# Lipids of Ophiocordyceps sinensis-infected Thitarodes xiaojinensis larvae (negative-ion LC-MS)

Fifth-instar ghost moth larvae (Thitarodes xiaojinensis) were inoculated with blastospores of Ophiocordyceps sinensis, the fungus behind Chinese cordyceps. They were collected whole while infected but not yet mummified, and profiled by reverse-phase LC-MS lipidomics in negative ion mode. The material is a mix of host tissue and any fungal cells growing inside it.

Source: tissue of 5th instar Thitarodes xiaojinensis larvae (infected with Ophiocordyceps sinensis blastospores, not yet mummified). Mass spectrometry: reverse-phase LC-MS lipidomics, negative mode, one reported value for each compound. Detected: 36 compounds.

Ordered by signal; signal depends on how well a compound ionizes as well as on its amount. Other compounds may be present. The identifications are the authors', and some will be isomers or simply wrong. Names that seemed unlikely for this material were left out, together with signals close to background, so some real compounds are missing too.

rank,name
1,LPE 18:2
2,PE 18:2_18:2
3,PC 18:2_18:2
4,PC 16:0_18:2
5,PE 16:0_18:2
6,PC 18:0_18:1
7,LPC 18:3
8,PE 18:0_18:3
9,PC 18:1_18:2
10,PC 16:0_18:3
11,LPE 18:3
12,PE 18:0_18:1
13,PI 16:0_18:1
14,Stearic acid
15,PE 16:0_18:3
16,Cer 14:1;O2/22:0
17,LPC 16:0
18,LPE 16:1
19,PE 18:3_18:3
20,PC 18:3_18:3
21,LPC 16:1
22,Cer 14:1;O2/20:0
23,PI 18:1_18:1
24,FA 18:1
25,PI 16:0_18:3
26,PI 18:0_18:3
27,PC 18:1_18:1
28,PC 16:1_18:3
29,PI 16:0_18:2
30,PE 16:0_16:1
31,Cer 14:0;O2/22:0
32,Cer 14:0;O2/20:0
33,FA 18:3
34,PC 16:0_16:1
35,PI 18:1_18:3
36,LPE 18:1

Lysophosphatidylethanolamine 18:2 is the strongest signal, followed by PE and PC species rich in 18:2 and 18:3 chains. Ceramides here have 14-carbon sphingoid bases, as expected for insect tissue.